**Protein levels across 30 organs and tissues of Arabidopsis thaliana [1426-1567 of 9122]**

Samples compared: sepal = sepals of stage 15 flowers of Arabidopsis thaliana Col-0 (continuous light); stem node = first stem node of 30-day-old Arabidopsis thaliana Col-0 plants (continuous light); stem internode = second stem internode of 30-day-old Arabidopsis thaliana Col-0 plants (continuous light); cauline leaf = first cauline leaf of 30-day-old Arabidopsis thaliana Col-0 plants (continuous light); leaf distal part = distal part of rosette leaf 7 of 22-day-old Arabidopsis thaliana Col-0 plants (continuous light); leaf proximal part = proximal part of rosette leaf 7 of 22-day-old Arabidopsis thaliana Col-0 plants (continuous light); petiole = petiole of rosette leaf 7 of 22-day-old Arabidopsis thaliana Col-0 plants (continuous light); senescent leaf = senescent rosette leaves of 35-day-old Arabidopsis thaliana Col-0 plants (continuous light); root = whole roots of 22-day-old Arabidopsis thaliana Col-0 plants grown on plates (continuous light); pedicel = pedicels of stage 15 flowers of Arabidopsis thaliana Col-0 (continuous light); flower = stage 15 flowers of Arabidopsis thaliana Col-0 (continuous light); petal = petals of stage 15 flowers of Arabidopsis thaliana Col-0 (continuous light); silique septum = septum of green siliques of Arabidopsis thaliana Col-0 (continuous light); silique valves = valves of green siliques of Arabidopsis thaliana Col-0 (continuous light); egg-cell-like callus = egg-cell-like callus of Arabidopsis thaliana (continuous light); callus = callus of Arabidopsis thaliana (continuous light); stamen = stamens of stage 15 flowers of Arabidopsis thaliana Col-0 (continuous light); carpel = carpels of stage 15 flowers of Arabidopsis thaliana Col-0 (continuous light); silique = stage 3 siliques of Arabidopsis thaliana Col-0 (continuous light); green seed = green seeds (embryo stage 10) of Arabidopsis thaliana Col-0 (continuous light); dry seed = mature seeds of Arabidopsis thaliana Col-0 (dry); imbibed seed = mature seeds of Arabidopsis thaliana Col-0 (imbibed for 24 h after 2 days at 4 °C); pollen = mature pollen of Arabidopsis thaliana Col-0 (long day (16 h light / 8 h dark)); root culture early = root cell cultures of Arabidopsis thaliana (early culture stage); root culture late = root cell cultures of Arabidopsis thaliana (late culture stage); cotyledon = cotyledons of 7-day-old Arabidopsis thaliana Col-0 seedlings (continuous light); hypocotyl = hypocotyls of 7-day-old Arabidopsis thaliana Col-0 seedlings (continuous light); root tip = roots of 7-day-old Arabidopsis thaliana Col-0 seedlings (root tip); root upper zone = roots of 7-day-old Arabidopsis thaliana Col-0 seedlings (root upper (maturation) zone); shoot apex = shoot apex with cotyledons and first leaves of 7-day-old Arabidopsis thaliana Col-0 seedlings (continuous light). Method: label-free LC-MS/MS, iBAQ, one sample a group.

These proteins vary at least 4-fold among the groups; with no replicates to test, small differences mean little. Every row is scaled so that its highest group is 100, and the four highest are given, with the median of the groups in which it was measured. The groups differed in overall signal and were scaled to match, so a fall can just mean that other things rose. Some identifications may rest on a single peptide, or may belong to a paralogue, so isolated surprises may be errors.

| Symbol | Accession | Description | Levels |
| --- | --- | --- | --- |
| SULTR3;5 | Q94LW6 | Probable sulfate transporter 3.5 | pollen (100), stamen (14), flower (2), petal (2), median of 24 (<1) |
| MDAR5 | P92947 | Monodehydroascorbate reductase, chloroplastic/mitochondrial | cauline leaf (100), root (97), senescent leaf (76), root culture late (72), median of 30 (45) |
| CGR3 | Q0WPN7 | Probable pectin methylesterase CGR3 | pollen (100), stamen (26), petal (13), petiole (10), median of 30 (5) |
| At1g70540 | AT1G70540 | Uncharacterized protein At1g70540 | pollen (100), stamen (10), hypocotyl (6), flower (3), median of 17 (<1) |
| At5g44380 | Q9FKV0 | Berberine bridge enzyme-like 24 | dry seed (100), imbibed seed (74), callus (53), root upper zone (52), median of 30 (<1) |
| RNS1 | P42813 | Ribonuclease 1 | egg-cell-like callus (100), green seed (48), sepal (29), dry seed (21), median of 29 (4) |
| PME4 | O80722 | Pectinesterase 4 | pollen (100), stamen (23), silique septum (3), flower (3), median of 24 (<1) |
| LCR34 | P82749 | Putative defensin-like protein 142 | pollen (100), stamen (31), petal (4), flower (3), median of 11 (<1) |
| CAD7 | Q02971 | Cinnamyl alcohol dehydrogenase 7 | sepal (100), senescent leaf (86), leaf proximal part (80), leaf distal part (75), median of 29 (4) |
| CCT2 | Q940P8 | T-complex protein 1 subunit beta | pollen (100), root tip (70), egg-cell-like callus (67), callus (53), median of 30 (36) |
| LTP6 | Q9LDB4 | Non-specific lipid-transfer protein 6 | silique septum (100), silique (92), flower (79), sepal (77), median of 27 (3) |
| FER4 | Q9S756 | Ferritin-4, chloroplastic | cauline leaf (100), pedicel (83), sepal (76), cotyledon (46), median of 30 (18) |
| At1g14345 | AT1G14345 | NAD(P)-linked oxidoreductase superfamily protein | cotyledon (100), cauline leaf (74), leaf proximal part (52), leaf distal part (45), median of 25 (5) |
| BGAL6 | Q9FFN4 | Beta-galactosidase 6 | dry seed (100), silique valves (99), senescent leaf (92), imbibed seed (67), median of 30 (8) |
| At5g46230 | AT5G46230 | Uncharacterized protein At5g46230 | dry seed (100), imbibed seed (58), pollen (46), green seed (21), median of 30 (1) |
| PDIL2-2 | Q9MAU6 | Protein disulfide-isomerase like 2-2 | pollen (100), green seed (14), imbibed seed (13), petal (12), median of 30 (5) |
| CCD1 | O65572 | Carotenoid 9,10(9',10')-cleavage dioxygenase 1 | cotyledon (100), silique valves (88), senescent leaf (87), sepal (87), median of 30 (26) |
| HSP70-9 | Q8GUM2 | Heat shock 70 kDa protein 9, mitochondrial | root culture early (100), dry seed (79), root upper zone (77), egg-cell-like callus (77), median of 30 (28) |
| GSTU25 | Q9SHH7 | Glutathione S-transferase U25 | root culture early (100), root tip (56), root upper zone (22), root (21), median of 29 (<1) |
| GSTL3 | Q9LZ06 | Glutathione S-transferase L3 | sepal (100), cotyledon (82), petiole (82), leaf distal part (73), median of 30 (32) |
| PSBR | P27202 | Photosystem II 10 kDa polypeptide, chloroplastic | cauline leaf (100), leaf proximal part (97), cotyledon (46), shoot apex (39), median of 27 (9) |
| At3g03590 | AT3G03590 | DM2 domain-containing protein | dry seed (100), imbibed seed (94), green seed (12), egg-cell-like callus (7), median of 30 (2) |
| LCR4 | P82719 | Putative defensin-like protein 148 | pollen (100), stamen (33), flower (6), petal (1), median of 12 (<1) |
| GAD1 | Q42521 | Glutamate decarboxylase 1 | root (100), egg-cell-like callus (91), root upper zone (82), root culture early (77), median of 30 (<1) |
| At4g17470 | AT4G17470 | Alpha/beta-Hydrolases superfamily protein | silique valves (100), cauline leaf (38), leaf distal part (27), senescent leaf (25), median of 28 (2) |
| UCRQ-2 | Q9FLB7 | Cytochrome b-c1 complex subunit 8-2, mitochondrial | silique septum (100), pollen (78), senescent leaf (69), stamen (65), median of 30 (34) |
| At5g52420 | AT5G52420 | DUF7733 domain-containing protein | imbibed seed (100), dry seed (84), cotyledon (11), silique septum (8), median of 30 (3) |
| RTNLB5 | O82352 | Reticulon-like protein B5 | pollen (100), stem internode (11), stamen (10), petiole (10), median of 30 (4) |
| GLDP2 | O80988 | Glycine dehydrogenase (decarboxylating) 2, mitochondrial | cotyledon (100), leaf distal part (77), leaf proximal part (72), cauline leaf (65), median of 30 (22) |
| At1g42480 | AT1G42480 | TLR4 regulator/MIR-interacting MSAP protein | pollen (100), green seed (15), silique (15), pedicel (14), median of 30 (3) |
| EIF6-2 | Q9M060 | Eukaryotic translation initiation factor 6-2 | root culture early (100), root tip (43), egg-cell-like callus (37), root upper zone (37), median of 30 (23) |
| FKBP62 | Q38931 | Peptidyl-prolyl cis-trans isomerase FKBP62 | pollen (100), root culture early (96), imbibed seed (82), dry seed (80), median of 30 (37) |
| PGDH2 | O04130 | D-3-phosphoglycerate dehydrogenase 2, chloroplastic | silique septum (100), senescent leaf (61), stem node (52), petiole (42), median of 30 (16) |
| At2g10970 | AT2G10970 | Expressed protein | pollen (100), stamen (7), flower (2), petal (1), median of 22 (<1) |
| HSP17.4B | Q9SYG1 | 17.4 kDa class III heat shock protein | dry seed (100), imbibed seed (43), senescent leaf (<1), stem internode (<1), median of 30 (<1) |
| PER42 | Q9SB81 | Peroxidase 42 | green seed (100), stem node (79), stem internode (66), petiole (59), median of 30 (11) |
| PGIC | P34795 | Glucose-6-phosphate isomerase, cytosolic | pollen (100), imbibed seed (88), dry seed (70), green seed (50), median of 30 (24) |
| RPS12C | Q9SKZ3 | Small ribosomal subunit protein eS12y | pollen (100), root culture early (79), shoot apex (54), egg-cell-like callus (43), median of 30 (27) |
| GRXC4 | Q8LFQ6 | Glutaredoxin-C4 | pollen (100), root tip (61), root upper zone (61), root (57), median of 30 (36) |
| QCR9 | Q9LXJ2 | Cytochrome b-c1 complex subunit 9, mitochondrial | pollen (100), cauline leaf (76), senescent leaf (69), silique valves (68), median of 30 (41) |
| ENODL15 | Q9SZ51 | Early nodulin-like protein 15 | root culture late (100), carpel (93), petal (90), silique (77), median of 30 (44) |
| ENODL6 | Q4PSZ8 | Early nodulin-like protein 6 | pollen (100), stamen (15), flower (3), petal (2), median of 9 (<1) |
| CHLD | Q9SJE1 | Magnesium-chelatase subunit ChlD, chloroplastic | cotyledon (100), leaf distal part (79), shoot apex (69), leaf proximal part (65), median of 30 (7) |
| BAG7 | Q9LVA0 | BAG family molecular chaperone regulator 7 | callus (100), root culture late (73), root (47), egg-cell-like callus (45), median of 30 (33) |
| PAP8 | Q941D3 | Probable plastid-lipid-associated protein 8, chloroplastic | cotyledon (100), leaf distal part (71), shoot apex (69), leaf proximal part (58), median of 30 (3) |
| At5g11420 | Q9LYE7 | BIIDXI-like protein At5g11420 | petal (100), stamen (64), senescent leaf (57), petiole (50), median of 29 (9) |
| rpl22 | P56795 | Large ribosomal subunit protein uL22c | cotyledon (100), leaf distal part (72), shoot apex (72), leaf proximal part (71), median of 30 (7) |
| LHT2 | Q9LRB5 | Lysine histidine transporter 2 | pollen (100), stamen (23), flower (5), senescent leaf (4), median of 30 (<1) |
| ESFL6 | O82377 | EMBRYO SURROUNDING FACTOR 1-like protein 6 | pollen (100), stamen (8), flower (2), petal (<1), median of 11 (<1) |
| RPS16C | Q42340 | Small ribosomal subunit protein uS9x | dry seed (100), green seed (64), cotyledon (61), root tip (60), median of 30 (33) |
| At3g46750 | AT3G46750 | Low-temperature-induced protein | pollen (100), stamen (9), flower (3), petal (1), median of 20 (<1) |
| FTSH5 | Q9FH02 | ATP-dependent zinc metalloprotease FTSH 5, chloroplastic | cotyledon (100), cauline leaf (83), leaf distal part (68), leaf proximal part (61), median of 30 (19) |
| RD19A | P43296 | Cysteine protease RD19A | senescent leaf (100), silique valves (97), petal (92), stamen (77), median of 30 (24) |
| PSL5 | Q9FN05 | Probable glucan 1,3-alpha-glucosidase | pollen (100), stamen (36), green seed (26), stem node (26), median of 30 (17) |
| QCR7-1 | Q9SUU5 | Cytochrome b-c1 complex subunit 7-1, mitochondrial | pollen (100), silique septum (78), stamen (53), silique valves (52), median of 30 (25) |
| EXPA4 | O48818 | Expansin-A4 | callus (100), hypocotyl (57), root culture late (40), pedicel (26), median of 30 (13) |
| PHB3 | O04331 | Prohibitin-3, mitochondrial | egg-cell-like callus (100), root culture late (99), root culture early (85), callus (79), median of 30 (40) |
| KTI4 | Q8RXD5 | Kunitz trypsin inhibitor 4 | senescent leaf (100), callus (80), root (78), root upper zone (36), median of 28 (<1) |
| CYTB5-C | Q9ZNV4 | Cytochrome B5 isoform C | silique septum (100), petiole (74), cauline leaf (58), stem node (34), median of 30 (4) |
| SPH8 | B3H453 | S-protein homolog 8 | pollen (100), stamen (6), flower (2), petal (<1), median of 15 (<1) |
| LACS6 | Q8LPS1 | Long chain acyl-CoA synthetase 6, peroxisomal | pollen (100), stamen (41), silique valves (31), green seed (30), median of 30 (14) |
| ERDJ3B | Q9LZK5 | DnaJ protein ERDJ3B | pollen (100), green seed (32), stamen (29), root tip (26), median of 30 (18) |
| SCPL49 | P32826 | Serine carboxypeptidase-like 49 | dry seed (100), silique septum (82), imbibed seed (78), senescent leaf (78), median of 30 (26) |
| BGAL11 | Q9SCV1 | Beta-galactosidase 11 | pollen (100), stamen (19), flower (4), petal (3), median of 27 (<1) |
| At1g52510 | AT1G52510 | (thale cress) hypothetical protein | cauline leaf (100), leaf proximal part (95), cotyledon (74), silique valves (55), median of 30 (23) |
| At4g09750 | AT4G09750 | NAD(P)-binding Rossmann-fold superfamily protein | egg-cell-like callus (100), pollen (31), silique valves (16), sepal (15), median of 30 (6) |
| TKL-2 | F4IW47 | Transketolase-2, chloroplastic | pollen (100), imbibed seed (83), dry seed (61), stem node (39), median of 30 (11) |
| At5g66530 | AT5G66530 | glucose-6-phosphate 1-epimerase | cotyledon (100), cauline leaf (94), silique valves (69), shoot apex (63), median of 30 (25) |
| At1g67360 | Q9FYF7 | REF/SRPP-like protein At1g67360 | senescent leaf (100), pollen (51), silique septum (22), silique valves (21), median of 30 (5) |
| PFK3 | Q94AA4 | ATP-dependent 6-phosphofructokinase 3 | pollen (100), callus (37), root culture late (35), root (27), median of 30 (14) |
| P4H4 | Q8LAN3 | Probable prolyl 4-hydroxylase 4 | pollen (100), dry seed (44), green seed (43), imbibed seed (37), median of 30 (17) |
| BCA4 | Q94CE4 | Beta carbonic anhydrase 4 | leaf proximal part (100), petiole (88), shoot apex (84), cotyledon (74), median of 30 (21) |
| NDPK3 | O49203 | Nucleoside diphosphate kinase III, chloroplastic/mitochondrial | silique valves (100), root upper zone (94), cauline leaf (83), senescent leaf (80), median of 30 (51) |
| NAD9 | Q95748 | NADH dehydrogenase [ubiquinone] iron-sulfur protein 3 | pollen (100), stamen (42), dry seed (39), root culture late (37), median of 30 (29) |
| At1g52670 | AT1G52670 | (thale cress) hypothetical protein | green seed (100), imbibed seed (28), cotyledon (24), shoot apex (19), median of 30 (10) |
| PGM | Q8GY96 | Phosphoglycerate mutase-like protein | pollen (100), egg-cell-like callus (30), stamen (26), pedicel (16), median of 30 (4) |
| RPT6A | Q9C5U3 | 26S proteasome regulatory subunit 8 homolog A | dry seed (100), egg-cell-like callus (97), callus (94), imbibed seed (94), median of 30 (66) |
| At1g72960 | Q9SSN0 | Protein ROOT HAIR DEFECTIVE 3 homolog 1 | pollen (100), stamen (19), stem node (10), stem internode (8), median of 30 (4) |
| GRXC5 | Q8GWS0 | Glutaredoxin-C5, chloroplastic | leaf proximal part (100), leaf distal part (68), petiole (43), cotyledon (30), median of 30 (7) |
| TSN2 | Q9FLT0 | Ribonuclease TUDOR 2 | pollen (100), green seed (67), imbibed seed (58), dry seed (41), median of 30 (21) |
| TEB | O22940 | Protein TEEBE | callus (100), root tip (47), root upper zone (33), root (32), median of 30 (<1) |
| NTRC | O22229 | NADPH-dependent thioredoxin reductase 3 | leaf proximal part (100), cauline leaf (98), cotyledon (91), leaf distal part (77), median of 30 (17) |
| TRX1 | P29448 | Thioredoxin H1 | pollen (100), egg-cell-like callus (30), stamen (16), callus (3), median of 28 (<1) |
| OEP163 | O48528 | Outer envelope pore protein 16-3, chloroplastic/mitochondrial | pollen (100), root (60), silique septum (54), leaf proximal part (52), median of 30 (34) |
| At1g32780 | A1L4Y2 | Alcohol dehydrogenase-like 3 | pollen (100), petal (15), stamen (14), flower (4), median of 29 (<1) |
| FLA10 | Q9LZX4 | Fasciclin-like arabinogalactan protein 10 | dry seed (100), green seed (71), imbibed seed (49), silique (29), median of 29 (2) |
| RPL5B | P49227 | Large ribosomal subunit protein uL18y | pollen (100), root culture early (40), carpel (35), shoot apex (35), median of 30 (23) |
| MSR4 | P54150 | Peptide methionine sulfoxide reductase A4, chloroplastic | leaf distal part (100), cotyledon (91), leaf proximal part (85), shoot apex (65), median of 30 (21) |
| RPS13 | P42732 | Small ribosomal subunit protein uS13c | pedicel (100), leaf distal part (97), cotyledon (71), shoot apex (54), median of 30 (9) |
| CCT8 | Q94K05 | T-complex protein 1 subunit theta | pollen (100), root upper zone (80), root tip (72), callus (63), median of 30 (39) |
| HPR2 | Q9CA90 | Glyoxylate/hydroxypyruvate reductase A HPR2 | leaf proximal part (100), imbibed seed (77), senescent leaf (75), cauline leaf (73), median of 30 (27) |
| ENODL5 | Q9LII0 | Early nodulin-like protein 5 | pollen (100), stamen (27), flower (5), petal (3), median of 22 (<1) |
| RAD23D | Q84L30 | Ubiquitin receptor RAD23d | dry seed (100), root culture early (51), imbibed seed (51), green seed (47), median of 30 (27) |
| sks4 | AT4G22010 |  | imbibed seed (100), dry seed (74), petal (66), stem internode (55), median of 30 (30) |
| FLA13 | Q9FFH6 | Fasciclin-like arabinogalactan protein 13 | silique valves (100), cotyledon (83), stem internode (83), leaf proximal part (82), median of 29 (13) |
| At1g19130 | AT1G19130 | RmlC-like jelly roll fold protein | dry seed (100), imbibed seed (70), senescent leaf (56), stem node (40), median of 30 (24) |
| DHAR3 | Q8LE52 | Glutathione S-transferase DHAR3, chloroplastic | cauline leaf (100), cotyledon (90), leaf distal part (89), leaf proximal part (86), median of 30 (25) |
| At1g32220 | Q9FVR6 | Uncharacterized protein At1g32220, chloroplastic | senescent leaf (100), cotyledon (92), cauline leaf (84), leaf proximal part (72), median of 30 (19) |
| SCPL17 | Q9C7D6 | Serine carboxypeptidase-like 17 | dry seed (100), green seed (92), imbibed seed (75), shoot apex (<1), median of 29 (<1) |
| GLCAK1 | Q93ZC9 | Glucuronokinase 1 | pollen (100), stamen (18), stem internode (9), leaf proximal part (8), median of 30 (6) |
| At5g24940 | Q4PSE8 | Probable protein phosphatase 2C 71 | pollen (100), stamen (16), petal (5), flower (4), median of 30 (2) |
| At5g27820 | AT5G27820 | (thale cress) hypothetical protein | pollen (100), root culture early (6), root culture late (3), root tip (3), median of 24 (<1) |
| rps14 | P56804 | Small ribosomal subunit protein uS14c | pedicel (100), silique (55), stem internode (49), shoot apex (45), median of 30 (14) |
| At3g26720 | P94078 | Alpha-mannosidase At3g26720 | dry seed (100), imbibed seed (81), silique valves (67), silique septum (49), median of 30 (14) |
| CCT3 | Q84WV1 | T-complex protein 1 subunit gamma | pollen (100), root tip (59), root (57), callus (53), median of 30 (36) |
| At1g56100 | AT1G56100 | Plant invertase/pectin methylesterase inhibitor superfamily protein | silique (100), green seed (66), silique septum (15), carpel (7), median of 20 (<1) |
| BCCP2 | Q9LLC1 | Biotin carboxyl carrier protein of acetyl-CoA carboxylase 2, chloroplastic | green seed (100), imbibed seed (36), petal (18), root upper zone (17), median of 30 (10) |
| DRP1C | Q8LF21 | Phragmoplastin DRP1C | pollen (100), root tip (30), stamen (29), stem internode (27), median of 30 (14) |
| ADF2 | Q39251 | Actin-depolymerizing factor 2 | leaf distal part (100), petiole (89), leaf proximal part (75), sepal (74), median of 30 (30) |
| FLA12 | Q8LEE9 | Fasciclin-like arabinogalactan protein 12 | silique septum (100), stem internode (97), stem node (91), silique valves (24), median of 21 (2) |
| LAC5 | Q9SIY8 | Laccase-5 | silique septum (100), silique valves (21), imbibed seed (18), green seed (16), median of 25 (<1) |
| At1g21900 | Q8RWM6 | Transmembrane emp24 domain-containing protein p24delta5 | dry seed (100), imbibed seed (78), green seed (57), root tip (16), median of 30 (10) |
| ERD3 | Q94II3 | Probable methyltransferase PMT21 | pollen (100), stamen (21), petal (14), pedicel (13), median of 29 (4) |
| PFP-BETA1 | Q8W4M5 | Pyrophosphate--fructose 6-phosphate 1-phosphotransferase subunit beta 1 | green seed (100), root upper zone (80), root tip (77), stem internode (64), median of 30 (28) |
| NAD7 | P93306 | NADH dehydrogenase [ubiquinone] iron-sulfur protein 2 | pollen (100), stamen (64), silique septum (60), senescent leaf (48), median of 30 (36) |
| AT5G62350 | AT5G62350 |  | egg-cell-like callus (100), silique septum (94), pedicel (88), hypocotyl (74), median of 30 (36) |
| HSP26.5 | Q9SSQ8 | 26.5 kDa heat shock protein, mitochondrial | dry seed (100), imbibed seed (74), egg-cell-like callus (3), silique valves (2), median of 22 (<1) |
| VHA-a3 | Q8W4S4 | V-type proton ATPase subunit a3 | silique valves (100), senescent leaf (94), pollen (83), cauline leaf (75), median of 30 (48) |
| EXPB5 | Q9M203 | Expansin-B5 | pollen (100), stamen (19), flower (4), petal (3), median of 21 (<1) |
| At5g65750 | AT5G65750 | 2-oxoglutarate dehydrogenase, E1 component | pollen (100), imbibed seed (62), senescent leaf (53), dry seed (52), median of 30 (15) |
| ICL | P28297 | Isocitrate lyase | imbibed seed (100), dry seed (94), callus (42), green seed (24), median of 28 (<1) |
| BPA1 | Q9LFD5 | Binding partner of ACD11 1 | imbibed seed (100), pollen (97), dry seed (85), green seed (34), median of 30 (15) |
| FACT | Q9FFQ7 | Fatty alcohol:caffeoyl-CoA acyltransferase | green seed (100), root (31), root upper zone (17), cotyledon (10), median of 30 (2) |
| At2g34250 | AT2G34250 | AT2G34250 protein | pollen (100), green seed (63), imbibed seed (51), dry seed (45), median of 30 (15) |
| ACA11 | Q9M2L4 | Putative calcium-transporting ATPase 11, plasma membrane-type | pollen (100), egg-cell-like callus (18), stamen (17), senescent leaf (16), median of 30 (6) |
| At1g64710 | Q8VZ49 | Alcohol dehydrogenase-like 4 | senescent leaf (100), hypocotyl (71), stem node (40), petiole (33), median of 30 (2) |
| THF1 | Q9SKT0 | Protein THYLAKOID FORMATION 1, chloroplastic | leaf distal part (100), leaf proximal part (94), cauline leaf (92), pedicel (88), median of 30 (24) |
| CAD4 | P48523 | Cinnamyl alcohol dehydrogenase 4 | root upper zone (100), cotyledon (88), root tip (81), root (68), median of 30 (21) |
| At5g39410 | Q8LGI2 | Probable mitochondrial saccharopine dehydrogenase-like oxidoreductase At5g39410 | imbibed seed (100), dry seed (67), silique valves (47), stem internode (46), median of 30 (18) |
| At4g27585 | AT4G27585 | Band 7 domain-containing protein | pollen (100), root culture late (43), root culture early (38), callus (37), median of 30 (11) |
| PIP1.4 | Q39196 | Probable aquaporin PIP1-4 | silique septum (100), silique valves (77), stem node (52), sepal (50), median of 30 (21) |
| At4g37550 | AT4G37550 | Acetamidase/Formamidase family protein | dry seed (100), imbibed seed (63), silique valves (49), silique septum (44), median of 30 (12) |
| At4g22690 | AT4G22690 | Putative cytochrome P450 protein | root culture late (100), petiole (74), senescent leaf (70), egg-cell-like callus (66), median of 30 (14) |
| At4g27450 | AT4G27450 | (thale cress) hypothetical protein | callus (100), root culture late (41), dry seed (24), imbibed seed (19), median of 30 (2) |
| PDIL2-3 | O48773 | Protein disulfide-isomerase 2-3 | pollen (100), green seed (75), imbibed seed (62), stamen (47), median of 30 (31) |
| UGT75C1 | Q0WW21 | UDP-glycosyltransferase 75C1 | senescent leaf (100), petiole (15), root (10), silique (6), median of 29 (<1) |
| LACS8 | Q9SJD4 | Long chain acyl-CoA synthetase 8 | pollen (100), senescent leaf (43), stamen (43), green seed (34), median of 30 (17) |
| SCRL20 | P82639 | Putative defensin-like protein 236 | pollen (100), stamen (28), flower (5), petal (4), median of 14 (<1) |
| GBSS1 | Q9MAQ0 | Granule-bound starch synthase 1, chloroplastic/amyloplastic | senescent leaf (100), silique valves (65), cauline leaf (58), cotyledon (53), median of 30 (10) |
| At1g21670 | AT1G21670 | (thale cress) hypothetical protein | imbibed seed (100), dry seed (79), senescent leaf (72), green seed (49), median of 30 (11) |
| STIC2 | O82230 | Nucleoid-associated protein At2g24020, chloroplastic | leaf proximal part (100), pedicel (91), cauline leaf (60), leaf distal part (59), median of 30 (18) |
| CP31B | Q9FGS0 | RNA-binding protein CP31B, chloroplastic | cauline leaf (100), silique valves (58), cotyledon (51), shoot apex (51), median of 30 (22) |